**N-Acetylcitrulline**

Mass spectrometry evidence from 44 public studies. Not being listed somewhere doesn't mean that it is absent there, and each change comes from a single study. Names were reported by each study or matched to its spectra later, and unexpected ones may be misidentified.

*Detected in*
blood plasma (Homo sapiens) [12 studies]
urine (Homo sapiens) [7 studies]
blood serum (Mus musculus) [7 studies]
blood serum (Homo sapiens) [6 studies]
feces (Homo sapiens) [4 studies]
blood plasma (Mus musculus) [3 studies]
liver (Mus musculus) [3 studies]
cecal contents (Mus musculus) [2 studies]
feces (Felis catus) [1 study]
colostrum (Homo sapiens) [1 study]
skin (Homo sapiens) [1 study]
patient-derived xenograft tumor (Homo sapiens with Mus musculus) [1 study]
blood plasma (Homo sapiens with Trypanosoma brucei) [1 study]
prostate (Mus musculus) [1 study]
placenta (Mus musculus) [1 study]
fetal serum (Mus musculus) [1 study]
feces (Mus musculus) [1 study]
cecal content (Rattus norvegicus) [1 study]
blood serum (Rattus norvegicus) [1 study]
blood serum (Sus scrofa) [1 study]
supragingival dental plaque (microbial community with Homo sapiens) [1 study]

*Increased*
blood serum of 87-week-old female C57BL/6J mice; calorie restriction (fasted overnight) vs ad libitum feeding (not fasted): 1.8-fold (n=8)
blood serum of 87-week-old female C57BL/6J mice; calorie restriction in two meals (fasted overnight) vs ad libitum feeding (not fasted): 1.7-fold (n=8)
cecal content of 7-week-old female C57BL/6 mice; Charles River (hyperparasitemia-susceptible) vs Jackson (resistant) vendor mice: 7.1-fold (n=6)

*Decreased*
EDTA blood plasma of adults; transplant recipients at acute GvHD onset vs healthy sibling donors: 1.8-fold (n=12)
liver of adult male C57BL/6J mice; high-fat diet vs standard diet, wild type: 2-fold (n=5)
liver of C57BL/6 mice; high-fat high-sucrose diet vs low-fat low-sucrose diet: 1.6-fold (n=8)
skin biopsies from the lower leg of older human adults; acute wound edge day 7 vs unwounded skin: 1.5-fold (n=13)